Metabolites in developing rice grains from superior spikelets at 15 days after flowering, ambient field conditions

Superior spikelets flower first on the rice panicle and fill their grains faster than inferior spikelets. Grains from superior spikelets were collected from ambient-temperature field plots 15 days after flowering, dehulled on dry ice, ground, and analysed by untargeted liquid chromatography–mass spectrometry in negative ion mode.

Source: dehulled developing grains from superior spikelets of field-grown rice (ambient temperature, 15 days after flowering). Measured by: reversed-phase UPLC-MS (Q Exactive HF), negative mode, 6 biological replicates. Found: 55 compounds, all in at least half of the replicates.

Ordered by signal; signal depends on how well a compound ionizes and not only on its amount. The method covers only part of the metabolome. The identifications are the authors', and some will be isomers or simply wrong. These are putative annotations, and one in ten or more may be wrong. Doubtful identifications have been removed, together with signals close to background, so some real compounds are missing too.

Rank	Compound
1	LPG 16:0
2	Malic acid
3	Citric acid
4	LPG 18:1
5	Fructose 6-phosphate
6	9,10-DiHOME
7	Pantothenic acid
8	Fructose
9	Uridine
10	Fumaric acid
11	Salicylic acid
12	12,13-DiHOME
13	Gluconic acid
14	Succinic acid
15	Raffinose
16	LPI 18:3
17	LPI 16:0
18	Aspartic acid
19	LPE 18:3
20	9,12,13-Trihydroxy-15-octadecenoic acid
21	Glucose 6-phosphate
22	Guanosine
23	LPE 18:0
24	Histidine
25	Ketoleucine
26	4-Hydroxycinnamic acid
27	2-Oxobutanoic acid
28	2-Oxoglutaric acid
29	Isoschaftoside
30	cis-Aconitic acid
31	Nicotinic acid
32	Glyceric acid
33	13-HODE
34	Serine
35	Tyrosine
36	N-Acetylglutamic acid
37	Glycerol 3-phosphate
38	Glycerophosphoethanolamine
39	Threonine
40	Threonic acid
41	Sedoheptulose 7-phosphate
42	Isovitexin
43	2'-Deoxymugineic acid
44	Quinic acid
45	12-Hydroxyjasmonic acid
46	Syringic acid
47	Allantoin
48	9,10-EpOME
49	Vanillic acid
50	FMN
51	trans-Aconitic acid
52	12-OPDA
53	13-HOTrE
54	Jasmonic acid
55	Inosine

The list is led by lysophosphatidylglycerol LPG 16:0 and the citric acid cycle intermediates malic and citric acid. Fructose 6-phosphate, pantothenic acid, and hydroxylated linoleic acid derivatives (9,10- and 12,13-DiHOME) are also prominent.